Title: MGDG 34:2

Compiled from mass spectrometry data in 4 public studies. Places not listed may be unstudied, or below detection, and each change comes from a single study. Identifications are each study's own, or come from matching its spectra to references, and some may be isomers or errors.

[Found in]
- seedling (Arabidopsis thaliana)	1 study
- seed (Chenopodium formosanum)	1 study
- seed (Chenopodium quinoa)	1 study
- leaf (Solanum lycopersicum)	1 study
- fruit pericarp (Solanum lycopersicum)	1 study
- ocean water column (microbial community)	1 study

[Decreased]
- whole 11-day-old Arabidopsis thaliana seedlings grown on agar plates | ahp2,3,5 triple mutant vs wild type, both 200 mM NaCl for 24 h | 1.9-fold (n=5)
- whole 11-day-old Arabidopsis thaliana seedlings grown on agar plates | arr1,10,12 triple mutant vs wild type, both 200 mM NaCl for 24 h | 2-fold (n=5)